## Muricholic acid

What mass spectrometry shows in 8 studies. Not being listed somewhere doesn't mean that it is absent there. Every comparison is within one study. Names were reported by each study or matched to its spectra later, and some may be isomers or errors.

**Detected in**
feces (Mus musculus); 2 studies
blood plasma (Mus musculus); 2 studies
cecal contents (Mus musculus); 1 study
liver (Mus musculus); 1 study
feces (Rattus norvegicus); 1 study
blood serum (Rattus norvegicus); 1 study